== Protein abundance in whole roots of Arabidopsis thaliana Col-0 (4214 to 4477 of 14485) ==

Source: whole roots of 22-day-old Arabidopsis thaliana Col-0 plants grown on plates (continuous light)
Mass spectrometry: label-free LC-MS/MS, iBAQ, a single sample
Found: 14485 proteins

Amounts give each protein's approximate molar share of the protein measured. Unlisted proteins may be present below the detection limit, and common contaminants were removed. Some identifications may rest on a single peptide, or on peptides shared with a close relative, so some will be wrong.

{"rank": 4214, "gene": "AL1", "name": "PHD finger protein ALFIN-LIKE 1", "abundance (ppm)": 20}
{"rank": 4215, "gene": "TOM1", "name": "Tobamovirus multiplication protein 1", "abundance (ppm)": 20}
{"rank": 4216, "gene": "GRV2", "name": "DnaJ homolog subfamily C GRV2", "abundance (ppm)": 20}
{"rank": 4217, "gene": "At5g15870", "name": "glucan endo-1,3-beta-D-glucosidase", "abundance (ppm)": 20}
{"rank": 4218, "gene": "XEG113", "name": "Arabinosyltransferase XEG113", "abundance (ppm)": 20}
{"rank": 4219, "gene": "At1g20770", "name": "Vacuolar ATPase assembly protein VMA22", "abundance (ppm)": 20}
{"rank": 4220, "gene": "At3g62040", "name": "Haloacid dehalogenase-like hydrolase (HAD) superfamily protein", "abundance (ppm)": 20}
{"rank": 4221, "gene": "PEX4", "name": "Protein PEROXIN-4", "abundance (ppm)": 20}
{"rank": 4222, "gene": "At1g49750", "name": "At1g49750", "abundance (ppm)": 20}
{"rank": 4223, "gene": "At3g02420", "name": "AT3g02420/F16B3_5", "abundance (ppm)": 20}
{"rank": 4224, "gene": "At3g60415", "name": "Phosphoglycerate mutase family protein", "abundance (ppm)": 20}
{"rank": 4225, "gene": "AT3G49800", "name": "", "abundance (ppm)": 20}
{"rank": 4226, "gene": "At1g60770", "name": "Large ribosomal subunit protein mL101 (rPPR4)", "abundance (ppm)": 20}
{"rank": 4227, "gene": "AHP2", "name": "Histidine-containing phosphotransfer protein 2", "abundance (ppm)": 20}
{"rank": 4228, "gene": "BAG1", "name": "BAG family molecular chaperone regulator 8, chloroplastic", "abundance (ppm)": 20}
{"rank": 4229, "gene": "At3g16230", "name": "AT3G16230 protein", "abundance (ppm)": 20}
{"rank": 4230, "gene": "At4g12230", "name": "Maspardin", "abundance (ppm)": 20}
{"rank": 4231, "gene": "At5g18500", "name": "Probable receptor-like protein kinase At5g18500", "abundance (ppm)": 20}
{"rank": 4232, "gene": "TBL19", "name": "Protein trichome birefringence-like 19", "abundance (ppm)": 20}
{"rank": 4233, "gene": "AT3G08600", "name": "", "abundance (ppm)": 20}
{"rank": 4234, "gene": "At1g26740", "name": "Large ribosomal subunit protein bL32m", "abundance (ppm)": 20}
{"rank": 4235, "gene": "At5g25070", "name": "Neurofilament light protein", "abundance (ppm)": 20}
{"rank": 4236, "gene": "At3g04820", "name": "Pseudouridine synthase family protein", "abundance (ppm)": 20}
{"rank": 4237, "gene": "At2g30880", "name": "Uncharacterized protein At2g30880", "abundance (ppm)": 20}
{"rank": 4238, "gene": "At5g14720", "name": "Uncharacterized protein At5g14720", "abundance (ppm)": 20}
{"rank": 4239, "gene": "XCT", "name": "Protein XAP5 CIRCADIAN TIMEKEEPER", "abundance (ppm)": 20}
{"rank": 4240, "gene": "XPT", "name": "Xylulose 5-phosphate/phosphate translocator, chloroplastic", "abundance (ppm)": 20}
{"rank": 4241, "gene": "SEC3A", "name": "Exocyst complex component SEC3A", "abundance (ppm)": 20}
{"rank": 4242, "gene": "At1g53430", "name": "Probable LRR receptor-like serine/threonine-protein kinase At1g53430", "abundance (ppm)": 20}
{"rank": 4243, "gene": "TYW1", "name": "S-adenosyl-L-methionine-dependent tRNA 4-demethylwyosine synthase", "abundance (ppm)": 20}
{"rank": 4244, "gene": "BAM5", "name": "Beta-amylase 5", "abundance (ppm)": 20}
{"rank": 4245, "gene": "APY1", "name": "Apyrase 1", "abundance (ppm)": 20}
{"rank": 4246, "gene": "RGLG2", "name": "E3 ubiquitin-protein ligase RGLG2", "abundance (ppm)": 20}
{"rank": 4247, "gene": "TOL6", "name": "TOM1-like protein 6", "abundance (ppm)": 20}
{"rank": 4248, "gene": "UGT72E2", "name": "UDP-glycosyltransferase 72E2", "abundance (ppm)": 20}
{"rank": 4249, "gene": "VPS39", "name": "Vacuolar sorting protein 39", "abundance (ppm)": 20}
{"rank": 4250, "gene": "GOS12", "name": "Golgi SNAP receptor complex member 1-2", "abundance (ppm)": 20}
{"rank": 4251, "gene": "PER53", "name": "Peroxidase 53", "abundance (ppm)": 20}
{"rank": 4252, "gene": "CBP60B", "name": "Calmodulin-binding protein 60 B", "abundance (ppm)": 20}
{"rank": 4253, "gene": "DER2.2", "name": "Derlin-2.2", "abundance (ppm)": 20}
{"rank": 4254, "gene": "DET2", "name": "Steroid 5-alpha-reductase DET2", "abundance (ppm)": 20}
{"rank": 4255, "gene": "At3g53650", "name": "Histone H2B.8", "abundance (ppm)": 20}
{"rank": 4256, "gene": "XTH8", "name": "Probable xyloglucan endotransglucosylase/hydrolase protein 8", "abundance (ppm)": 20}
{"rank": 4257, "gene": "MO1", "name": "Monooxygenase 1", "abundance (ppm)": 20}
{"rank": 4258, "gene": "CXE8", "name": "Probable carboxylesterase 8", "abundance (ppm)": 20}
{"rank": 4259, "gene": "At4g01560", "name": "MEE49", "abundance (ppm)": 20}
{"rank": 4260, "gene": "AT4G02720", "name": "", "abundance (ppm)": 20}
{"rank": 4261, "gene": "RPS15AE", "name": "Small ribosomal subunit protein uS8my", "abundance (ppm)": 20}
{"rank": 4262, "gene": "ATG18A", "name": "Autophagy-related protein 18a", "abundance (ppm)": 20}
{"rank": 4263, "gene": "HDA6", "name": "Histone deacetylase 6", "abundance (ppm)": 20}
{"rank": 4264, "gene": "At5g14050", "name": "U3 small nucleolar RNA-associated protein 18 homolog", "abundance (ppm)": 20}
{"rank": 4265, "gene": "AHP3", "name": "Histidine-containing phosphotransfer protein 3", "abundance (ppm)": 20}
{"rank": 4266, "gene": "At1g78860", "name": "EP1-like glycoprotein 4", "abundance (ppm)": 20}
{"rank": 4267, "gene": "LACS2", "name": "Long chain acyl-CoA synthetase 2", "abundance (ppm)": 20}
{"rank": 4268, "gene": "HDA15", "name": "Histone deacetylase 15", "abundance (ppm)": 20}
{"rank": 4269, "gene": "At1g14060", "name": "(thale cress) hypothetical protein", "abundance (ppm)": 20}
{"rank": 4270, "gene": "AT4G23820", "name": "", "abundance (ppm)": 20}
{"rank": 4271, "gene": "REM19", "name": "B3 domain-containing protein REM19", "abundance (ppm)": 20}
{"rank": 4272, "gene": "PPA3", "name": "Soluble inorganic pyrophosphatase 3", "abundance (ppm)": 20}
{"rank": 4273, "gene": "DGP3", "name": "DAR GTPase 3, chloroplastic", "abundance (ppm)": 20}
{"rank": 4274, "gene": "UGT89B1", "name": "Flavonol 3-O-glucosyltransferase UGT89B1", "abundance (ppm)": 20}
{"rank": 4275, "gene": "KIN1", "name": "Stress-induced protein KIN1", "abundance (ppm)": 20}
{"rank": 4276, "gene": "At4g36680", "name": "Small ribosomal subunit protein mL103 (rPPR7)", "abundance (ppm)": 20}
{"rank": 4277, "gene": "CLPX3", "name": "CLP protease regulatory subunit CLPX3, mitochondrial", "abundance (ppm)": 20}
{"rank": 4278, "gene": "RSZ22A", "name": "Serine/arginine-rich splicing factor RSZ22A", "abundance (ppm)": 20}
{"rank": 4279, "gene": "CKS1", "name": "Cyclin-dependent kinases regulatory subunit 1", "abundance (ppm)": 20}
{"rank": 4280, "gene": "TMN4", "name": "Transmembrane 9 superfamily member 4", "abundance (ppm)": 20}
{"rank": 4281, "gene": "At1g14120", "name": "2-oxoglutarate-dependent dioxygenase DAO", "abundance (ppm)": 20}
{"rank": 4282, "gene": "POSF21", "name": "Probable transcription factor PosF21", "abundance (ppm)": 20}
{"rank": 4283, "gene": "RLPH2", "name": "Tyrosine-protein phosphatase RLPH2", "abundance (ppm)": 20}
{"rank": 4284, "gene": "AK2", "name": "Aspartokinase 2, chloroplastic", "abundance (ppm)": 20}
{"rank": 4285, "gene": "BHP", "name": "Serine/threonine-protein kinase 12", "abundance (ppm)": 20}
{"rank": 4286, "gene": "At1g28540", "name": "(thale cress) hypothetical protein", "abundance (ppm)": 20}
{"rank": 4287, "gene": "NAS1", "name": "Nicotianamine synthase 1", "abundance (ppm)": 20}
{"rank": 4288, "gene": "RPS17C", "name": "Small ribosomal subunit protein eS17x", "abundance (ppm)": 20}
{"rank": 4289, "gene": "At1g54790", "name": "GDSL esterase/lipase At1g54790", "abundance (ppm)": 20}
{"rank": 4290, "gene": "ICP55", "name": "Intermediate cleaving peptidase 55, mitochondrial", "abundance (ppm)": 20}
{"rank": 4291, "gene": "At1g66080", "name": "Uncharacterized protein", "abundance (ppm)": 20}
{"rank": 4292, "gene": "At1g27190", "name": "Probable inactive receptor kinase At1g27190", "abundance (ppm)": 20}
{"rank": 4293, "gene": "At5g66590", "name": "(thale cress) hypothetical protein", "abundance (ppm)": 20}
{"rank": 4294, "gene": "At2g26780", "name": "ARM repeat superfamily protein", "abundance (ppm)": 20}
{"rank": 4295, "gene": "AT1G80620", "name": "", "abundance (ppm)": 20}
{"rank": 4296, "gene": "FTRC", "name": "Ferredoxin-thioredoxin reductase catalytic chain, chloroplastic", "abundance (ppm)": 20}
{"rank": 4297, "gene": "At5g06900", "name": "CYP93D1", "abundance (ppm)": 20}
{"rank": 4298, "gene": "At1g56000", "name": "FAD/NAD(P)-binding oxidoreductase family protein", "abundance (ppm)": 20}
{"rank": 4299, "gene": "AT1G56050", "name": "", "abundance (ppm)": 20}
{"rank": 4300, "gene": "SH3P1", "name": "SH3 domain-containing protein 1", "abundance (ppm)": 20}
{"rank": 4301, "gene": "AT1G14185", "name": "", "abundance (ppm)": 19}
{"rank": 4302, "gene": "FIP37", "name": "FKBP12-interacting protein of 37 kDa", "abundance (ppm)": 19}
{"rank": 4303, "gene": "COAE", "name": "Dephospho-CoA kinase", "abundance (ppm)": 19}
{"rank": 4304, "gene": "CPK14", "name": "Calcium-dependent protein kinase 14", "abundance (ppm)": 19}
{"rank": 4305, "gene": "GWD1", "name": "Alpha-glucan water dikinase 1, chloroplastic", "abundance (ppm)": 19}
{"rank": 4306, "gene": "AVT6A", "name": "Amino acid transporter AVT6A", "abundance (ppm)": 19}
{"rank": 4307, "gene": "ESD4", "name": "Ubiquitin-like-specific protease ESD4", "abundance (ppm)": 19}
{"rank": 4308, "gene": "SCPL42", "name": "Serine carboxypeptidase-like 42", "abundance (ppm)": 19}
{"rank": 4309, "gene": "CHLM", "name": "Magnesium protoporphyrin IX methyltransferase, chloroplastic", "abundance (ppm)": 19}
{"rank": 4310, "gene": "RIBA2", "name": "Monofunctional riboflavin biosynthesis protein RIBA 2, chloroplastic", "abundance (ppm)": 19}
{"rank": 4311, "gene": "At4g12130", "name": "Putative transferase At4g12130, mitochondrial", "abundance (ppm)": 19}
{"rank": 4312, "gene": "At5g62210", "name": "Embryo-specific protein 3", "abundance (ppm)": 19}
{"rank": 4313, "gene": "At4g13720", "name": "Inosine triphosphate pyrophosphatase", "abundance (ppm)": 19}
{"rank": 4314, "gene": "DHAR3", "name": "Glutathione S-transferase DHAR3, chloroplastic", "abundance (ppm)": 19}
{"rank": 4315, "gene": "ETFQO", "name": "Electron transfer flavoprotein-ubiquinone oxidoreductase, mitochondrial", "abundance (ppm)": 19}
{"rank": 4316, "gene": "MSRB2", "name": "Peptide methionine sulfoxide reductase B2, chloroplastic", "abundance (ppm)": 19}
{"rank": 4317, "gene": "At1g45150", "name": "Alpha-1,6-mannosyl-glycoprotein 2-beta-N-acetylglucosaminyltransferase", "abundance (ppm)": 19}
{"rank": 4318, "gene": "ABCB27", "name": "ABC transporter B family member 27", "abundance (ppm)": 19}
{"rank": 4319, "gene": "At3g55020", "name": "Ypt/Rab-GAP domain of gyp1p superfamily protein", "abundance (ppm)": 19}
{"rank": 4320, "gene": "LUH", "name": "Transcriptional corepressor LEUNIG_HOMOLOG", "abundance (ppm)": 19}
{"rank": 4321, "gene": "GSTU10", "name": "Glutathione S-transferase U10", "abundance (ppm)": 19}
{"rank": 4322, "gene": "MOT2", "name": "Molybdate transporter 2", "abundance (ppm)": 19}
{"rank": 4323, "gene": "MRG1", "name": "Protein MRG1", "abundance (ppm)": 19}
{"rank": 4324, "gene": "BCAT6", "name": "Branched-chain-amino-acid aminotransferase 6", "abundance (ppm)": 19}
{"rank": 4325, "gene": "PRMT3", "name": "Probable protein arginine N-methyltransferase 3", "abundance (ppm)": 19}
{"rank": 4326, "gene": "EIF3B-2", "name": "", "abundance (ppm)": 19}
{"rank": 4327, "gene": "AHL4", "name": "AT-hook motif nuclear-localized protein 4", "abundance (ppm)": 19}
{"rank": 4328, "gene": "NOB1", "name": "RNA-binding NOB1-like protein", "abundance (ppm)": 19}
{"rank": 4329, "gene": "VPS32.2", "name": "Vacuolar protein sorting-associated protein 32 homolog 2", "abundance (ppm)": 19}
{"rank": 4330, "gene": "At3g07140", "name": "GPI transamidase component Gpi16 subunit family protein", "abundance (ppm)": 19}
{"rank": 4331, "gene": "NTRC", "name": "NADPH-dependent thioredoxin reductase 3", "abundance (ppm)": 19}
{"rank": 4332, "gene": "At2g28960", "name": "Probable LRR receptor-like serine/threonine-protein kinase At2g28960", "abundance (ppm)": 19}
{"rank": 4333, "gene": "At4g14930", "name": "(thale cress) hypothetical protein", "abundance (ppm)": 19}
{"rank": 4334, "gene": "At5g14600", "name": "tRNA (adenine(58)-N(1))-methyltransferase", "abundance (ppm)": 19}
{"rank": 4335, "gene": "At5g49540", "name": "ER membrane protein complex subunit 6", "abundance (ppm)": 19}
{"rank": 4336, "gene": "At1g15470", "name": "Serine-threonine kinase receptor-associated protein", "abundance (ppm)": 19}
{"rank": 4337, "gene": "RH40", "name": "DEAD-box ATP-dependent RNA helicase 40", "abundance (ppm)": 19}
{"rank": 4338, "gene": "PER4", "name": "Peroxidase 4", "abundance (ppm)": 19}
{"rank": 4339, "gene": "PUX2", "name": "Plant UBX domain-containing protein 2", "abundance (ppm)": 19}
{"rank": 4340, "gene": "DLD", "name": "D-lactate dehydrogenase [cytochrome], mitochondrial", "abundance (ppm)": 19}
{"rank": 4341, "gene": "At3g28700", "name": "Protein arginine methyltransferase NDUFAF7", "abundance (ppm)": 19}
{"rank": 4342, "gene": "CCR4-2", "name": "Carbon catabolite repressor protein 4 homolog 2", "abundance (ppm)": 19}
{"rank": 4343, "gene": "SCYL2A", "name": "SCY1-like protein 2 A", "abundance (ppm)": 19}
{"rank": 4344, "gene": "At1g54780", "name": "UPF0603 protein At1g54780, chloroplastic", "abundance (ppm)": 19}
{"rank": 4345, "gene": "At1g20370", "name": "F14O10.3 protein", "abundance (ppm)": 19}
{"rank": 4346, "gene": "LAX3", "name": "Auxin transporter-like protein 3", "abundance (ppm)": 19}
{"rank": 4347, "gene": "At2g18690", "name": "Transmembrane protein", "abundance (ppm)": 19}
{"rank": 4348, "gene": "HMGCL", "name": "Hydroxymethylglutaryl-CoA lyase, mitochondrial", "abundance (ppm)": 19}
{"rank": 4349, "gene": "At1g02870", "name": "Nucleolar protein 16", "abundance (ppm)": 19}
{"rank": 4350, "gene": "At2g28450", "name": "Zinc finger CCCH domain-containing protein 24", "abundance (ppm)": 19}
{"rank": 4351, "gene": "AT5G37480", "name": "", "abundance (ppm)": 19}
{"rank": 4352, "gene": "FKFBP", "name": "6-phosphofructo-2-kinase/fructose-2,6-bisphosphatase", "abundance (ppm)": 19}
{"rank": 4353, "gene": "UGT76C2", "name": "UDP-glycosyltransferase 76C2", "abundance (ppm)": 19}
{"rank": 4354, "gene": "At3g01850", "name": "Ribulose-phosphate 3-epimerase", "abundance (ppm)": 19}
{"rank": 4355, "gene": "At1g11480", "name": "Eukaryotic translation initiation factor-like protein", "abundance (ppm)": 19}
{"rank": 4356, "gene": "RTM1", "name": "Protein RESTRICTED TEV MOVEMENT 1", "abundance (ppm)": 19}
{"rank": 4357, "gene": "ENDO5", "name": "Endonuclease 5", "abundance (ppm)": 19}
{"rank": 4358, "gene": "At1g30910", "name": "MOSC domain-containing protein", "abundance (ppm)": 19}
{"rank": 4359, "gene": "TPR2", "name": "", "abundance (ppm)": 19}
{"rank": 4360, "gene": "DFRA", "name": "Dihydroflavonol 4-reductase", "abundance (ppm)": 19}
{"rank": 4361, "gene": "TTM1", "name": "Inorganic pyrophosphatase TTM1", "abundance (ppm)": 19}
{"rank": 4362, "gene": "ZIP2", "name": "Zinc transporter 2", "abundance (ppm)": 19}
{"rank": 4363, "gene": "At4g20840", "name": "Berberine bridge enzyme-like 21", "abundance (ppm)": 19}
{"rank": 4364, "gene": "PER8", "name": "Peroxidase 8", "abundance (ppm)": 19}
{"rank": 4365, "gene": "RPA3A", "name": "Replication protein A 14 kDa subunit A", "abundance (ppm)": 19}
{"rank": 4366, "gene": "MSRA5", "name": "Peptide methionine sulfoxide reductase A5", "abundance (ppm)": 19}
{"rank": 4367, "gene": "At5g42470", "name": "BRISC and BRCA1-A complex member 2", "abundance (ppm)": 19}
{"rank": 4368, "gene": "At2g16460", "name": "Uncharacterized protein", "abundance (ppm)": 19}
{"rank": 4369, "gene": "RABC2A", "name": "Ras-related protein RABC2a", "abundance (ppm)": 19}
{"rank": 4370, "gene": "AAE18", "name": "Probable acyl-activating enzyme 18, peroxisomal", "abundance (ppm)": 19}
{"rank": 4371, "gene": "At4g31490", "name": "Coatomer subunit beta-2", "abundance (ppm)": 19}
{"rank": 4372, "gene": "PUX11", "name": "Plant UBX domain-containing protein 11", "abundance (ppm)": 19}
{"rank": 4373, "gene": "OVA3", "name": "Glutamate--tRNA ligase, chloroplastic/mitochondrial", "abundance (ppm)": 19}
{"rank": 4374, "gene": "KIN14M", "name": "Kinesin-like protein KIN-14M", "abundance (ppm)": 19}
{"rank": 4375, "gene": "TIC100", "name": "Protein TIC 100", "abundance (ppm)": 19}
{"rank": 4376, "gene": "ATI1", "name": "ATG8-interacting protein 1", "abundance (ppm)": 19}
{"rank": 4377, "gene": "SSL11", "name": "Protein STRICTOSIDINE SYNTHASE-LIKE 11", "abundance (ppm)": 19}
{"rank": 4378, "gene": "At5g04710", "name": "aspartyl aminopeptidase", "abundance (ppm)": 19}
{"rank": 4379, "gene": "RPL27AC", "name": "Large ribosomal subunit protein uL15x", "abundance (ppm)": 19}
{"rank": 4380, "gene": "SCL5", "name": "Scarecrow-like protein 5", "abundance (ppm)": 19}
{"rank": 4381, "gene": "IQD3", "name": "Protein IQ-DOMAIN 3", "abundance (ppm)": 19}
{"rank": 4382, "gene": "At2g45330", "name": "2'-phosphotransferase", "abundance (ppm)": 19}
{"rank": 4383, "gene": "TOM7-1", "name": "Mitochondrial import receptor subunit TOM7-1", "abundance (ppm)": 19}
{"rank": 4384, "gene": "At3g09890", "name": "(thale cress) hypothetical protein", "abundance (ppm)": 19}
{"rank": 4385, "gene": "GRXS16", "name": "Bifunctional monothiol glutaredoxin-S16, chloroplastic", "abundance (ppm)": 19}
{"rank": 4386, "gene": "At5g15270", "name": "RNA-binding KH domain-containing protein", "abundance (ppm)": 19}
{"rank": 4387, "gene": "EXPA13", "name": "Expansin-A13", "abundance (ppm)": 19}
{"rank": 4388, "gene": "ABCC4", "name": "ABC transporter C family member 4", "abundance (ppm)": 19}
{"rank": 4389, "gene": "At3g08740", "name": "Elongation factor P (EF-P) family protein", "abundance (ppm)": 19}
{"rank": 4390, "gene": "HOS15", "name": "WD40 repeat-containing protein HOS15", "abundance (ppm)": 19}
{"rank": 4391, "gene": "UGT87A2", "name": "UDP-glycosyltransferase 87A2", "abundance (ppm)": 19}
{"rank": 4392, "gene": "SGT1A", "name": "Protein SGT1 homolog A", "abundance (ppm)": 19}
{"rank": 4393, "gene": "At4g34150", "name": "At4g34150", "abundance (ppm)": 19}
{"rank": 4394, "gene": "CAMTA5", "name": "Calmodulin-binding transcription activator 5", "abundance (ppm)": 19}
{"rank": 4395, "gene": "GK-2", "name": "Guanylate kinase 2", "abundance (ppm)": 19}
{"rank": 4396, "gene": "At5g09480", "name": "Uncharacterized protein", "abundance (ppm)": 19}
{"rank": 4397, "gene": "MKK5", "name": "Mitogen-activated protein kinase kinase 5", "abundance (ppm)": 18}
{"rank": 4398, "gene": "HMGA", "name": "HMG-Y-related protein A", "abundance (ppm)": 18}
{"rank": 4399, "gene": "CYP71B23", "name": "Cytochrome P450 71B23", "abundance (ppm)": 18}
{"rank": 4400, "gene": "DHAPRD", "name": "Glycerol-3-phosphate dehydrogenase [NAD(+)] 1, chloroplastic", "abundance (ppm)": 18}
{"rank": 4401, "gene": "At4g33625", "name": "At4g33625", "abundance (ppm)": 18}
{"rank": 4402, "gene": "PATL5", "name": "Patellin-5", "abundance (ppm)": 18}
{"rank": 4403, "gene": "BIG2", "name": "Brefeldin A-inhibited guanine nucleotide-exchange protein 2", "abundance (ppm)": 18}
{"rank": 4404, "gene": "AGD6", "name": "Probable ADP-ribosylation factor GTPase-activating protein AGD6", "abundance (ppm)": 18}
{"rank": 4405, "gene": "NUP43", "name": "Nuclear pore complex protein NUP43", "abundance (ppm)": 18}
{"rank": 4406, "gene": "MED18", "name": "Mediator of RNA polymerase II transcription subunit 18", "abundance (ppm)": 18}
{"rank": 4407, "gene": "REIL1", "name": "Cytoplasmic 60S subunit biogenesis factor REI1 homolog 1", "abundance (ppm)": 18}
{"rank": 4408, "gene": "SFP1", "name": "Sugar transporter ERD6-like 17", "abundance (ppm)": 18}
{"rank": 4409, "gene": "HEME1", "name": "Uroporphyrinogen decarboxylase 1, chloroplastic", "abundance (ppm)": 18}
{"rank": 4410, "gene": "DEGP2", "name": "Protease Do-like 2, chloroplastic", "abundance (ppm)": 18}
{"rank": 4411, "gene": "EXLA2", "name": "Expansin-like A2", "abundance (ppm)": 18}
{"rank": 4412, "gene": "At2g25800", "name": "(thale cress) hypothetical protein", "abundance (ppm)": 18}
{"rank": 4413, "gene": "SPS4", "name": "Sucrose-phosphate synthase 4", "abundance (ppm)": 18}
{"rank": 4414, "gene": "CSN8", "name": "COP9 signalosome complex subunit 8", "abundance (ppm)": 18}
{"rank": 4415, "gene": "BGLU20", "name": "Beta-glucosidase 20", "abundance (ppm)": 18}
{"rank": 4416, "gene": "RPS26A", "name": "Small ribosomal subunit protein eS26y", "abundance (ppm)": 18}
{"rank": 4417, "gene": "DGK3", "name": "Diacylglycerol kinase 3", "abundance (ppm)": 18}
{"rank": 4418, "gene": "At2g31740", "name": "S-adenosyl-L-methionine-dependent methyltransferases superfamily protein", "abundance (ppm)": 18}
{"rank": 4419, "gene": "PRS1", "name": "Ribose-phosphate pyrophosphokinase 1, chloroplastic", "abundance (ppm)": 18}
{"rank": 4420, "gene": "RAP74", "name": "Transcription initiation factor IIF subunit alpha", "abundance (ppm)": 18}
{"rank": 4421, "gene": "AHL24", "name": "AT-hook motif nuclear-localized protein 24", "abundance (ppm)": 18}
{"rank": 4422, "gene": "RPN8B", "name": "26S proteasome non-ATPase regulatory subunit 7 homolog B", "abundance (ppm)": 18}
{"rank": 4423, "gene": "TOC33", "name": "Translocase of chloroplast 33, chloroplastic", "abundance (ppm)": 18}
{"rank": 4424, "gene": "D2HGDH", "name": "D-2-hydroxyglutarate dehydrogenase, mitochondrial", "abundance (ppm)": 18}
{"rank": 4425, "gene": "ARAC6", "name": "Rac-like GTP-binding protein ARAC6", "abundance (ppm)": 18}
{"rank": 4426, "gene": "P2", "name": "NADP-dependent alkenal double bond reductase P2", "abundance (ppm)": 18}
{"rank": 4427, "gene": "MOS2", "name": "Protein MOS2", "abundance (ppm)": 18}
{"rank": 4428, "gene": "GAUT9", "name": "Probable galacturonosyltransferase 9", "abundance (ppm)": 18}
{"rank": 4429, "gene": "RRP45B", "name": "Exosome complex component RRP45B", "abundance (ppm)": 18}
{"rank": 4430, "gene": "DABB1", "name": "Stress-response A/B barrel domain-containing protein DABB1", "abundance (ppm)": 18}
{"rank": 4431, "gene": "UPL3", "name": "E3 ubiquitin-protein ligase UPL3", "abundance (ppm)": 18}
{"rank": 4432, "gene": "MGL", "name": "Methionine gamma-lyase", "abundance (ppm)": 18}
{"rank": 4433, "gene": "SCPL27", "name": "Serine carboxypeptidase-like 27", "abundance (ppm)": 18}
{"rank": 4434, "gene": "DDB1B", "name": "DNA damage-binding protein 1b", "abundance (ppm)": 18}
{"rank": 4435, "gene": "ATJ13", "name": "Chaperone protein dnaJ 13", "abundance (ppm)": 18}
{"rank": 4436, "gene": "NRPA1", "name": "DNA-directed RNA polymerase I subunit 1", "abundance (ppm)": 18}
{"rank": 4437, "gene": "RPL11", "name": "Large ribosomal subunit protein uL11c", "abundance (ppm)": 18}
{"rank": 4438, "gene": "KEU", "name": "SNARE-interacting protein KEULE", "abundance (ppm)": 18}
{"rank": 4439, "gene": "CPK9", "name": "Calcium-dependent protein kinase 9", "abundance (ppm)": 18}
{"rank": 4440, "gene": "At3g30280", "name": "Acetyl-CoA:benzylalcohol acetyltranferase-like protein", "abundance (ppm)": 18}
{"rank": 4441, "gene": "At4g15545", "name": "Uncharacterized protein At4g15545", "abundance (ppm)": 18}
{"rank": 4442, "gene": "DTX30", "name": "Protein DETOXIFICATION 30", "abundance (ppm)": 18}
{"rank": 4443, "gene": "SPPL3", "name": "Signal peptide peptidase-like 3", "abundance (ppm)": 18}
{"rank": 4444, "gene": "PORC", "name": "Protochlorophyllide reductase C, chloroplastic", "abundance (ppm)": 18}
{"rank": 4445, "gene": "ADK", "name": "Adenylate kinase 1, chloroplastic", "abundance (ppm)": 18}
{"rank": 4446, "gene": "GBF1", "name": "G-box-binding factor 1", "abundance (ppm)": 18}
{"rank": 4447, "gene": "PUX1", "name": "Plant UBX domain-containing protein 1", "abundance (ppm)": 18}
{"rank": 4448, "gene": "At2g15270", "name": "PRKR-interacting protein 1", "abundance (ppm)": 18}
{"rank": 4449, "gene": "SG1", "name": "protein SLOW GREEN 1, chloroplastic", "abundance (ppm)": 18}
{"rank": 4450, "gene": "Mge1", "name": "GrpE protein homolog 1, mitochondrial", "abundance (ppm)": 18}
{"rank": 4451, "gene": "ADF5", "name": "Actin-depolymerizing factor 5", "abundance (ppm)": 18}
{"rank": 4452, "gene": "At1g68070", "name": "RING-type E3 ubiquitin transferase", "abundance (ppm)": 18}
{"rank": 4453, "gene": "AT5G58740", "name": "", "abundance (ppm)": 18}
{"rank": 4454, "gene": "SDN3", "name": "Small RNA degrading nuclease 3", "abundance (ppm)": 18}
{"rank": 4455, "gene": "GNA1", "name": "Glucosamine 6-phosphate N-acetyltransferase", "abundance (ppm)": 18}
{"rank": 4456, "gene": "LCV2", "name": "Protein LIKE COV 2", "abundance (ppm)": 18}
{"rank": 4457, "gene": "ABCI11", "name": "ABC transporter I family member 11, chloroplastic", "abundance (ppm)": 18}
{"rank": 4458, "gene": "LIG1", "name": "DNA ligase 1", "abundance (ppm)": 18}
{"rank": 4459, "gene": "At5g11280", "name": "(thale cress) hypothetical protein", "abundance (ppm)": 18}
{"rank": 4460, "gene": "APT2", "name": "Adenine phosphoribosyltransferase 2", "abundance (ppm)": 18}
{"rank": 4461, "gene": "At3g03060", "name": "AAA+ ATPase domain-containing protein", "abundance (ppm)": 18}
{"rank": 4462, "gene": "AO1", "name": "Primary amine oxidase 1", "abundance (ppm)": 18}
{"rank": 4463, "gene": "At2g18330", "name": "AAA-type ATPase family protein", "abundance (ppm)": 18}
{"rank": 4464, "gene": "At4g25680", "name": "PPPDE domain-containing protein", "abundance (ppm)": 18}
{"rank": 4465, "gene": "At2g41600", "name": "Mitochondrial glycoprotein family protein", "abundance (ppm)": 18}
{"rank": 4466, "gene": "At4g34480", "name": "Glucan endo-1,3-beta-glucosidase 7", "abundance (ppm)": 18}
{"rank": 4467, "gene": "At1g43900", "name": "Probable protein phosphatase 2C 11", "abundance (ppm)": 18}
{"rank": 4468, "gene": "PMEI4", "name": "Pectinesterase inhibitor 4", "abundance (ppm)": 18}
{"rank": 4469, "gene": "TIC22", "name": "Protein TIC 22, chloroplastic", "abundance (ppm)": 18}
{"rank": 4470, "gene": "RANBPM", "name": "Ran-binding protein M homolog", "abundance (ppm)": 18}
{"rank": 4471, "gene": "At4g22285", "name": "Ubiquitin C-terminal hydrolases superfamily protein", "abundance (ppm)": 18}
{"rank": 4472, "gene": "FAP3", "name": "Fatty-acid-binding protein 3, chloroplastic", "abundance (ppm)": 18}
{"rank": 4473, "gene": "At3g10530", "name": "BING4 C-terminal domain-containing protein", "abundance (ppm)": 18}
{"rank": 4474, "gene": "AT5G56020", "name": "", "abundance (ppm)": 18}
{"rank": 4475, "gene": "BZIP16", "name": "bZIP transcription factor 16", "abundance (ppm)": 18}
{"rank": 4476, "gene": "PPAN", "name": "Peter Pan-like protein", "abundance (ppm)": 18}
{"rank": 4477, "gene": "RFC5", "name": "Replication factor C subunit 5", "abundance (ppm)": 18}